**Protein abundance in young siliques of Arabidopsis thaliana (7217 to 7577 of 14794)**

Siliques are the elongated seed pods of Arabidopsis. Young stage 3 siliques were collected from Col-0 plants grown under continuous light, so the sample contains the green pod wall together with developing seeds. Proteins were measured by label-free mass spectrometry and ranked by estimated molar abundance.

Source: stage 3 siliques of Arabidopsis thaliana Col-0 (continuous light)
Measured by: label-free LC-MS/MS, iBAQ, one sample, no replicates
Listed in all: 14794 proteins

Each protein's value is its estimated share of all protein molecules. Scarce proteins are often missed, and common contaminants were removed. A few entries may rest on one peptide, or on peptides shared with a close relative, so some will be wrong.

(thale cress) hypothetical protein (At4g28990): 8.4 ppm; Neprosin PEP catalytic domain-containing protein (At5g56530): 8.4 ppm; Amidase family protein (At5g07360): 8.4 ppm; Lysine-specific demethylase JMJ25 (JMJ25): 8.4 ppm; Basic-leucine zipper (BZIP) transcription factor family protein (At1g58110): 8.4 ppm; Protein kinase domain-containing protein (At5g16810): 8.4 ppm; RPM1-interacting protein 4 (RIN4): 8.4 ppm; Long chain base biosynthesis protein 2b (LCB2b): 8.4 ppm; Golgin family A protein (At3g11590): 8.4 ppm; AT4G24370: 8.4 ppm; Chloride channel protein CLC-c (CLC-C): 8.4 ppm; Vacuolar cation/proton exchanger 1 (CAX1): 8.4 ppm; Ascorbate transporter, chloroplastic (PHT4;4): 8.4 ppm; Transcriptional adapter ADA2b (ADA2B): 8.4 ppm; Cycloeucalenol cycloisomerase (CPI1): 8.4 ppm; AT1G07705: 8.4 ppm; CDP-diacylglycerol--inositol 3-phosphatidyltransferase 1 (PIS1): 8.4 ppm; Non-specific lipid-transfer protein 7 (LTP7): 8.4 ppm; Ankyrin repeat domain-containing protein, chloroplastic (AKRP): 8.4 ppm; Alpha/beta-Hydrolases superfamily protein (At5g49950): 8.4 ppm; NADPH:adrenodoxin oxidoreductase, mitochondrial (MFDR): 8.4 ppm; Nucleobase-ascorbate transporter 8 (NAT8): 8.4 ppm; Probable protein phosphatase 2C 1 (PPC6-6): 8.4 ppm; Arogenate dehydratase 4, chloroplastic (ADT4): 8.4 ppm; YlmG homolog protein 1-1, chloroplastic (YLMG1-1): 8.4 ppm.
Transmembrane protein, putative (DUF2358) (At1g65230): 8.4 ppm; At4g25660 (At4g25660): 8.4 ppm; NF-YC13: 8.4 ppm; TMPIT-like protein (At4g10430): 8.4 ppm; UDP-glycosyltransferase 79B7 (UGT79B7): 8.3 ppm; ARM repeat superfamily protein (At3g01450): 8.3 ppm; Chromo domain-containing protein LHP1 (LHP1): 8.3 ppm; Autophagy-related protein 16 (ATG16): 8.3 ppm; Plant intracellular Ras-group-related LRR protein 6 (PIRL6): 8.3 ppm; Calcineurin B-like protein 10 (CBL10): 8.3 ppm; Formin-like protein 10 (FH10): 8.3 ppm; LPXC5: 8.3 ppm; Putative tRNA (cytidine(32)/guanosine(34)-2'-O)-methyltransferase (At5g01230): 8.3 ppm; Exportin-T (PSD): 8.3 ppm; Cell division control protein 48 homolog C (CDC48C): 8.3 ppm; Plant invertase/pectin methylesterase inhibitor superfamily protein (At4g03945): 8.3 ppm; AT5G41020: 8.3 ppm; AT4G10060: 8.3 ppm; Uncharacterized protein At1g74160 (At1g74160): 8.3 ppm; Heme A synthase COX15 (COX15): 8.3 ppm; ATG8-interacting protein 1 (ATI1): 8.3 ppm; Protein ELF4-LIKE 2 (EFL2): 8.3 ppm; Probable protein S-acyltransferase 9 (PAT09): 8.3 ppm; Delta-9 acyl-lipid desaturase 2 (ADS2): 8.3 ppm; Probable ubiquitin-conjugating enzyme E2 18 (UBC18): 8.3 ppm.
4'-phosphopantetheinyl transferase domain protein (At2g02770): 8.3 ppm; 5-formyltetrahydrofolate cyclo-ligase-like protein COG0212 (COG0212): 8.3 ppm; Autophagy-related protein 8g (ATG8G): 8.3 ppm; Transmembrane 9 superfamily member 5 (TMN5): 8.3 ppm; Mitogen-activated protein kinase 2 (MPK2): 8.3 ppm; Internal alternative NAD(P)H-ubiquinone oxidoreductase A2, mitochondrial (NDA2): 8.3 ppm; glucan endo-1,3-beta-D-glucosidase (At5g67460): 8.3 ppm; ADP,ATP carrier protein 3, mitochondrial (AAC3): 8.3 ppm; Lysine-specific demethylase REF6 (REF6): 8.3 ppm; Ras-related protein RABE1e (RABE1E): 8.3 ppm; Endoglucanase 16 (At3g43860): 8.2 ppm; Non-specific phospholipase C1 (NPC1): 8.2 ppm; Uncharacterized protein At1g73090 (At1g73090): 8.2 ppm; Protein PHOX1 (PHOX1): 8.2 ppm; Glycoside hydrolase family 28 protein/polygalacturonase family protein (At3g48950): 8.2 ppm; Probable xyloglucan galactosyltransferase GT19 (GT19): 8.2 ppm; Syntaxin-21 (SYP21): 8.2 ppm; Ethylene-insensitive protein 2 (EIN2): 8.2 ppm; Exportin-1/Importin-beta-like domain-containing protein (At1g12930): 8.2 ppm; Protein PMR5 (PMR5): 8.2 ppm; AtbZIP52: 8.2 ppm; ABC transporter C family member 5 (ABCC5): 8.2 ppm; Rhomboid-like protein 15 (RBL15): 8.2 ppm; Zinc-finger homeodomain protein 1 (ZHD1): 8.2 ppm; Uncharacterized protein At1g63310 (At1g63310): 8.2 ppm.
(thale cress) hypothetical protein (At1g59520): 8.2 ppm; tRNA pseudouridine(55) synthase (At5g14460): 8.2 ppm; bZIP transcription factor 18 (BZIP18): 8.2 ppm; Protein MULTIPLE CHLOROPLAST DIVISION SITE 1 (MCD1): 8.2 ppm; CTP synthase (glutamine hydrolyzing) (At4g20320): 8.2 ppm; Indole-3-acetic acid-amido synthetase GH3.6 (GH3.6): 8.2 ppm; Nucleolin (At1g19990): 8.2 ppm; Transcription factor TGA2 (TGA2): 8.2 ppm; Factor of DNA methylation 4 (FDM4): 8.2 ppm; Palmitoyl-acyl carrier protein thioesterase, chloroplastic (FATB): 8.2 ppm; AAA-type ATPase family protein (At1g24290): 8.2 ppm; Pentatricopeptide repeat-containing protein At4g02820, mitochondrial (At4g02820): 8.2 ppm; Protein HGH1 homolog (At1g14300): 8.2 ppm; Mitogen-activated protein kinase 20 (MPK20): 8.1 ppm; Oxidoreductase (AT2G46890): 8.1 ppm; Uncharacterized protein (At3g07440): 8.1 ppm; WEB family protein At3g02930, chloroplastic (At3g02930): 8.1 ppm; AT4G17140: 8.1 ppm; Transcription factor-like protein DPB (DPB): 8.1 ppm; 5'-deoxynucleotidase (At1g26160): 8.1 ppm; DEAD-box ATP-dependent RNA helicase 30 (RH30): 8.1 ppm; Protein DEHYDRATION-INDUCED 19 (DI19-1): 8.1 ppm; Squamosa promoter-binding-like protein 1 (SPL1): 8.1 ppm; Probable protein phosphatase 2C 64 (PP2C64): 8.1 ppm; Zinc finger CCCH domain-containing protein 52 (At5g06770): 8.1 ppm.
BTB/POZ domain-containing protein At5g66560 (At5g66560): 8.1 ppm; Actin-related protein 2/3 complex subunit 1A (ARPC1A): 8.1 ppm; Uncharacterized methyltransferase At1g78140, chloroplastic (At1g78140): 8.1 ppm; AT1G72040: 8.1 ppm; Methyltransferase family protein (At2g26810): 8.1 ppm; Probable carboxylesterase 11 (CXE11): 8.1 ppm; Putative polygalacturonase (At2g23900): 8.1 ppm; Peptide-N(4)-(N-acetyl-beta-glucosaminyl)asparagine amidase (PNG1): 8.1 ppm; Probable FBD-associated F-box protein At1g32375 (At1g32375): 8.1 ppm; SPOC domain / Transcription elongation factor S-II protein (At5g25520): 8.1 ppm; Defensin-like protein 22 (At5g08315): 8.1 ppm; Nucleolar histone methyltransferase-related protein (At2g40020): 8.1 ppm; P-loop containing nucleoside triphosphate hydrolases superfamily protein (At1g50140): 8.1 ppm; Probable NAD(P)H dehydrogenase (quinone) FQR1-like 3 (At5g58800): 8.1 ppm; NifU-like protein 3, chloroplastic (NIFU3): 8.1 ppm; At2g14045 (At2g14045): 8.1 ppm; Leucine-rich repeat (LRR) family protein (At5g66330): 8.1 ppm; Cyclic pyranopterin monophosphate synthase, mitochondrial (CNX3): 8.1 ppm; Beclin-1-like protein (ATG6): 8.1 ppm; Pumilio homolog 6, chloroplastic (APUM6): 8.1 ppm; Transducin/WD40 repeat-like superfamily protein (At3g45620): 8 ppm; Zinc finger (C3HC4-type RING finger) family protein (At3g62970): 8 ppm; Polyadenylation and cleavage factor homolog 4 (PCFS4): 8 ppm; KDEL-tailed cysteine endopeptidase CEP3 (CEP3): 8 ppm; Low-specificity L-threonine aldolase 1 (THA1): 8 ppm.
Pentatricopeptide repeat-containing protein At1g02060, chloroplastic (At1g02060): 8 ppm; LysM domain receptor-like kinase 3 (LYK3): 8 ppm; Serine aminopeptidase S33 domain-containing protein (At5g16120): 8 ppm; Uncharacterized protein (At5g08400): 8 ppm; Kinesin-like protein KIN-UB (KINUB): 8 ppm; Putative F-box protein At1g67390 (At1g67390): 8 ppm; Uncharacterized protein At2g44970 (At2g44970): 8 ppm; F21M11.6 protein (At1g04000): 8 ppm; Heat stress transcription factor A-1d (HSFA1D): 8 ppm; Zinc finger CCCH domain-containing protein 44 (At3g51120): 8 ppm; AT3G12510: 8 ppm; (thale cress) hypothetical protein (At1g71080): 8 ppm; Protein SCAR2 (SCAR2): 8 ppm; UBP1-associated proteins 1A (UBA1A): 8 ppm; MAG2-interacting protein 2 (MIP2): 8 ppm; (thale cress) hypothetical protein (At3g57930): 8 ppm; DNA-directed RNA polymerase subunit (At1g75670): 8 ppm; DExH-box ATP-dependent RNA helicase DExH2 (NIH): 8 ppm; Tropinone reductase homolog At2g29320 (At2g29320): 8 ppm; Large ribosomal subunit protein uL16y (RPL10B): 8 ppm; 3-hydroxyisobutyryl-CoA hydrolase-like protein 1, mitochondrial (At3g60510): 8 ppm; PX domain-containing protein EREX (EREX): 8 ppm; Protein RESISTANCE TO PHYTOPHTHORA 1, chloroplastic (RPH1): 8 ppm; Probable LRR receptor-like serine/threonine-protein kinase At1g29720 (RFK1): 8 ppm; Calcium-dependent lipid-binding family protein (At1g48090): 8 ppm.
Pentatricopeptide repeat-containing protein At5g21222 (ATC401): 8 ppm; Two-component response regulator ARR1 (ARR1): 8 ppm; 3-phosphoinositide-dependent protein kinase 2 (PDPK2): 8 ppm; Proline-rich family protein (At2g32840): 8 ppm; GCN5-related N-acetyltransferase 5, chloroplastic (GNAT5): 8 ppm; UPF0426 protein At1g28150, chloroplastic (At1g28150): 8 ppm; Non-specific lipid-transfer protein 9 (LTP9): 7.9 ppm; Oligopeptide transporter 3 (OPT3): 7.9 ppm; UDP-glucuronic acid decarboxylase 6 (UXS6): 7.9 ppm; Transcription factor IIIC, subunit 5 (At5g24450): 7.9 ppm; Beta-galactosidase 6 (BGAL6): 7.9 ppm; Enoyl-CoA delta isomerase 1, peroxisomal (ECI1): 7.9 ppm; Protein phosphatase EYA (EYA): 7.9 ppm; Protein ACTIVITY OF BC1 COMPLEX KINASE 7, chloroplastic (ABC1K7): 7.9 ppm; 26S proteasome regulatory subunit 8 homolog B (RPT6B): 7.9 ppm; D-aminoacid aminotransferase-like PLP-dependent enzymes superfamily protein (At3g54970): 7.9 ppm; 2-oxoisovalerate dehydrogenase subunit beta 2, mitochondrial (DIN4): 7.9 ppm; Uncharacterized protein AT4g38760 (At4g38760): 7.9 ppm; Exocyst subunit Exo70 family protein (At4g31540): 7.9 ppm; Zn-dependent exopeptidases superfamily protein (At5g42320): 7.9 ppm; Class V chitinase (ChiC): 7.9 ppm; Pectin lyase-like superfamily protein (At5g49215): 7.9 ppm; Thioredoxin superfamily protein (At5g11640): 7.9 ppm; Mediator of RNA polymerase II transcription subunit 14 (MED14): 7.9 ppm; Magnesium transporter MRS2-2 (MRS2-2): 7.9 ppm.
Carboxypeptidase (At5g38060): 7.9 ppm; non-specific serine/threonine protein kinase (At2g25760): 7.9 ppm; Auxin response factor 6 (ARF6): 7.9 ppm; Protein COLD-REGULATED 15A, chloroplastic (COR15A): 7.9 ppm; L-type lectin-domain containing receptor kinase V.5 (LECRK55): 7.9 ppm; Probable fructokinase-2 (At1g06030): 7.9 ppm; Probable phospholipid-transporting ATPase 7 (ALA7): 7.9 ppm; tRNAse Z TRZ4, mitochondrial (TRZ4): 7.9 ppm; D-3-phosphoglycerate dehydrogenase 3, chloroplastic (PGDH3): 7.9 ppm; Bet v I/Major latex protein domain-containing protein (At5g28000): 7.9 ppm; Iron-sulfur protein required for NADH dehydrogenase, mitochondrial (INDH): 7.9 ppm; Uncharacterized protein At1g07020 (At1g07020): 7.9 ppm; U5 small nuclear ribonucleoprotein TSSC4 (At5g13970): 7.9 ppm; Probable plastidic glucose transporter 3 (At1g79820): 7.8 ppm; Kinetochore protein (At1g02960): 7.8 ppm; (thale cress) hypothetical protein (At5g15220): 7.8 ppm; At1g61690 (At1g61690): 7.8 ppm; P-loop containing nucleoside triphosphate hydrolases superfamily protein (At4g30100): 7.8 ppm; Cullin-2 (CUL2): 7.8 ppm; AT1G24560: 7.8 ppm; ABC family ABC transporter, putative (DUF3511) (At5g11970): 7.8 ppm; Histone deacetylase 9 (HDA9): 7.8 ppm; DNA-binding bromodomain-containing protein (At5g55040): 7.8 ppm; (thale cress) hypothetical protein (At3g10210): 7.8 ppm; Mediator of RNA polymerase II transcription subunit 16 (MED16): 7.8 ppm.
VIN3-like protein 2 (VIL2): 7.8 ppm; At1g19690 (At1g19690): 7.8 ppm; Core-2/I-branching beta-1,6-N-acetylglucosaminyltransferase family protein (At5g57270): 7.8 ppm; Tetraketide alpha-pyrone reductase 2 (TKPR2): 7.8 ppm; Myosin-5 (XI-1): 7.8 ppm; DNA-directed RNA polymerase II subunit 4 (NRPB4): 7.8 ppm; WD repeat domain-containing protein 83 (At5g64730): 7.8 ppm; rhamnogalacturonan endolyase (At1g09910): 7.8 ppm; D-alanine-D-alanine ligase family (At3g08840): 7.8 ppm; Zinc finger CCCH domain-containing protein 43 (At3g48440): 7.8 ppm; Protein LURP-one-related 7 (At2g30270): 7.8 ppm; (thale cress) hypothetical protein (At3g06150): 7.8 ppm; Serine/threonine-protein kinase BSK6 (BSK6): 7.8 ppm; Uncharacterized protein (At2g17300): 7.8 ppm; DEAD/DEAH-box helicase domain-containing protein (At2g28600): 7.8 ppm; Pre-mRNA-splicing factor SLU7-A (SMP1): 7.8 ppm; Uncharacterized protein (At3g45630): 7.8 ppm; Protein NUCLEAR FUSION DEFECTIVE 2 (NFD2): 7.7 ppm; B3 domain-containing protein At5g25475 (At5g25475): 7.7 ppm; Kinetochore protein NDC80 homolog (NDC80): 7.7 ppm; AT1G31870: 7.7 ppm; Transcription initiation factor TFIID subunit 11 (TAF11): 7.7 ppm; Vacuolar protein sorting-associated protein 20 homolog 2 (VPS20.2): 7.7 ppm; ERAD-associated E3 ubiquitin-protein ligase HRD1A (HRD1A): 7.7 ppm; Kinetochore protein SPC25 homolog (SPC25): 7.7 ppm.
Mediator of RNA polymerase II transcription subunit 17 (MED17): 7.7 ppm; Methyl-CpG-binding domain-containing protein 2 (MBD2): 7.7 ppm; PDE318: 7.7 ppm; Thioredoxin domain-containing protein (At3g25580): 7.7 ppm; (thale cress) hypothetical protein (At3g13510): 7.7 ppm; F-box protein At4g00755 (At4g00755): 7.7 ppm; Protein STRUBBELIG-RECEPTOR FAMILY 8 (SRF8): 7.7 ppm; Small ribosomal subunit protein bTHXm (At2g21290): 7.7 ppm; Probable WRKY transcription factor 20 (WRKY20): 7.7 ppm; Protein PGR (PGR): 7.7 ppm; At4g02725 (At4g02725): 7.7 ppm; At3g28670 (At3g28670): 7.7 ppm; DNA-directed RNA polymerase III subunit 2 (NRPC2): 7.7 ppm; AUGMIN subunit 6 (AUG6): 7.7 ppm; NAD-dependent protein deacylase SRT2 (SRT2): 7.7 ppm; Chaperonin 60 subunit beta 4, chloroplastic (CPN60B4): 7.7 ppm; Subtilisin-like protease SBT5.3 (AIR3): 7.7 ppm; Acyl-CoA-binding domain-containing protein 3 (ACBP3): 7.7 ppm; Heavy metal-associated isoprenylated plant protein 34 (HIPP34): 7.7 ppm; DNA topoisomerase 3-beta (At2g32000): 7.7 ppm; EMB2756: 7.7 ppm; Probable alpha,alpha-trehalose-phosphate synthase [UDP-forming] 11 (TPS11): 7.7 ppm; Protein STRUBBELIG (SUB): 7.7 ppm; Adenine phosphoribosyltransferase 2 (APT2): 7.7 ppm; Protein PAT1 homolog 1 (PAT1H1): 7.7 ppm.
Methyl-CpG-binding domain-containing protein 5 (MBD5): 7.7 ppm; Diacylglycerol kinase 1 (DGK1): 7.6 ppm; At2g17350 (At2g17350): 7.6 ppm; UBP-type domain-containing protein (At2g14825): 7.6 ppm; Mediator of RNA polymerase II transcription subunit 7a (MED7A): 7.6 ppm; Proline-rich receptor-like protein kinase PERK14 (PERK14): 7.6 ppm; O-fucosyltransferase 16 (OFUT16): 7.6 ppm; Protein FLX-like 1 (FLXL1): 7.6 ppm; Beta-galactosidase 2 (BGAL2): 7.6 ppm; S-adenosyl-L-methionine-dependent methyltransferases superfamily protein (At5g40830): 7.6 ppm; ABC transporter C family member 3 (ABCC3): 7.6 ppm; Probable serine/threonine-protein kinase PBL21 (PBL21): 7.6 ppm; Protein OSB2, chloroplastic (OSB2): 7.6 ppm; UDP-arabinose 4-epimerase 1 (MUR4): 7.6 ppm; Transcription initiation factor TFIID subunit 12b (TAF12B): 7.6 ppm; Probable 3-hydroxyisobutyrate dehydrogenase-like 3, mitochondrial (At1g71180): 7.6 ppm; Carboxyl-terminal-processing peptidase 1, chloroplastic (CTPA1): 7.6 ppm; Laccase-11 (LAC11): 7.6 ppm; Thioredoxin superfamily protein (At5g57230): 7.6 ppm; Calmodulin-binding transcription activator 4 (CAMTA4): 7.6 ppm; Probable protein phosphatase 2C 22 (At2g25620): 7.6 ppm; ESP4: 7.6 ppm; Uncharacterized protein At3g24490 (At3g24490): 7.6 ppm; Ent-kaur-16-ene synthase, chloroplastic (GA2): 7.6 ppm; IAA-amino acid hydrolase ILR1-like 6 (ILL6): 7.6 ppm.
SSP5: 7.6 ppm; Heptahelical transmembrane protein 4 (HHP4): 7.6 ppm; Thioredoxin-like 3-2, chloroplastic (WCRKC2): 7.6 ppm; AT3g24190/MUJ8_17 (At3g24190): 7.6 ppm; Enhanced ethylene response protein 5 (EER5): 7.6 ppm; (thale cress) hypothetical protein (At3g51510): 7.6 ppm; CTF2B: 7.6 ppm; Probable NAD(P)H dehydrogenase (quinone) FQR1-like 1 (At4g27270): 7.6 ppm; Pentatricopeptide repeat-containing protein At5g42310, chloroplastic (CRP1): 7.6 ppm; ATP-dependent DNA helicase At3g02060, chloroplastic (At3g02060): 7.6 ppm; AT1G51805: 7.6 ppm; (thale cress) hypothetical protein (At5g15680): 7.5 ppm; AT4G10030: 7.5 ppm; Dihydrofolate synthetase (DHFS): 7.5 ppm; DEUBAD domain-containing protein (At3g45830): 7.5 ppm; Receptor protein-tyrosine kinase CEPR2 (CEPR2): 7.5 ppm; Probable xyloglucan endotransglucosylase/hydrolase protein 28 (XTH28): 7.5 ppm; Protein MIZU-KUSSEI 1 (At3g25640): 7.5 ppm; Protein NPGR2 (NPGR2): 7.5 ppm; Protein IQ-DOMAIN 14 (IQD14): 7.5 ppm; AT1G55140: 7.5 ppm; Protein PHYTOCHROME-DEPENDENT LATE-FLOWERING (PHL): 7.5 ppm; GTPase LSG1-1 (LSG1-1): 7.5 ppm; Patatin-like protein 3 (PLP3): 7.5 ppm; Late embryogenesis abundant protein LEA-2 subgroup domain-containing protein (At3g05975): 7.5 ppm.
Nuclear transcription factor Y subunit A-1 (NFYA1): 7.5 ppm; Dirigent protein 14 (DIR14): 7.5 ppm; Floral homeotic protein AGAMOUS (AG): 7.5 ppm; Stomatal closure-related actin-binding protein 1 (SCAB1): 7.5 ppm; Probable protein phosphatase 2C 46 (PP2C46): 7.5 ppm; Acetylserotonin O-methyltransferase (ASMT): 7.5 ppm; Uncharacterized protein At5g07970 (At5g07970): 7.5 ppm; Protein trichome birefringence-like 18 (TBL18): 7.5 ppm; (thale cress) hypothetical protein (At1g51020): 7.5 ppm; GLABROUS1 enhancer-binding protein (GEBP): 7.5 ppm; Thioredoxin-like fold domain-containing protein MRL7, chloroplastic (MRL7): 7.5 ppm; Uncharacterized protein (At1g15230): 7.5 ppm; Phosphatidylglycerophosphate phosphatase 1, chloroplastic/mitochondrial (PGPP1): 7.5 ppm; Polyadenylate-binding protein RBP47C' (RBP47C'): 7.5 ppm; AT1G03830: 7.5 ppm; Protein ECERIFERUM 16 (CER16): 7.5 ppm; Probable 6-phosphogluconolactonase 2 (PGL2): 7.5 ppm; Villin-1 (VLN1): 7.5 ppm; N-lysine methyltransferase (At1g35780): 7.5 ppm; AT-hook motif nuclear-localized protein 7 (AHL7): 7.4 ppm; (thale cress) hypothetical protein (At3g54350): 7.4 ppm; Glycosyltransferase (AT3G10630): 7.4 ppm; AT4G15820: 7.4 ppm; Protein farnesyltransferase/geranylgeranyltransferase type-1 subunit alpha (FTA): 7.4 ppm; Protein PHLOEM UNLOADING MODULATOR (PLM): 7.4 ppm.
Serine/threonine-protein kinase BSK8 (BSK8): 7.4 ppm; Chromatin-remodeling ATPase INO80 (INO80): 7.4 ppm; Uncharacterized protein (At5g53930): 7.4 ppm; RCC1 domain-containing protein RUG3, mitochondrial (RUG3): 7.4 ppm; non-specific serine/threonine protein kinase (At2g44830): 7.4 ppm; Pre-mRNA-splicing factor ATP-dependent RNA helicase DEAH10 (RID1): 7.4 ppm; Transcription factor MYC2 (MYC2): 7.4 ppm; Clathrin interactor EPSIN 3 (EPSIN3): 7.4 ppm; Proline-rich protein (At5g15780): 7.4 ppm; RINT1-like protein MAG2 (MAG2): 7.4 ppm; Glycerol-3-phosphate dehydrogenase [NAD(+)] 2, chloroplastic (GLY1): 7.4 ppm; Mechanosensitive ion channel protein 6 (MSL6): 7.4 ppm; Mitotic spindle checkpoint protein MAD2 (MAD2): 7.4 ppm; Zinc finger protein CONSTANS-LIKE 4 (COL4): 7.4 ppm; Protein COFACTOR ASSEMBLY OF COMPLEX C SUBUNIT B CCB3, chloroplastic (CCB3): 7.4 ppm; PHD finger protein ALFIN-LIKE 2 (AL2): 7.4 ppm; ECA1 gametogenesis related family protein (At5g60945): 7.4 ppm; Flavin-containing monooxygenase FMO GS-OX4 (FMOGS-OX4): 7.4 ppm; Endoglucanase 21 (KOR3): 7.4 ppm; KIB1-4 beta-propeller domain-containing protein (At1g05540): 7.4 ppm; Uncharacterized protein (At5g60840): 7.4 ppm; Glycosyl transferase family 1 domain-containing protein (At3g15940): 7.4 ppm; ATEXO70E1: 7.4 ppm; Uncharacterized protein At4g28025 (At4g28025): 7.4 ppm; Haloacid dehalogenase-like hydrolase (HAD) superfamily protein (At5g02230): 7.4 ppm.
Vacuolar fusion protein CCZ1 homolog A (CCZ1A): 7.4 ppm; 3-methyl-2-oxobutanoate hydroxymethyltransferase 2, mitochondrial (KPHMT2): 7.4 ppm; Uncharacterized protein (At3g12590): 7.4 ppm; Pectinesterase inhibitor domain-containing protein (At2g01610): 7.4 ppm; Serine/threonine-protein kinase GRIK2 (GRIK2): 7.3 ppm; Probable choline kinase 2 (At1g74320): 7.3 ppm; MATH domain-containing protein (At4g00780): 7.3 ppm; Probable membrane metalloprotease ARASP2, chloroplastic (ARASP2): 7.3 ppm; (thale cress) hypothetical protein (At4g17960): 7.3 ppm; Transmembrane protein (At5g60000): 7.3 ppm; Probable xyloglucan glycosyltransferase 5 (CSLC5): 7.3 ppm.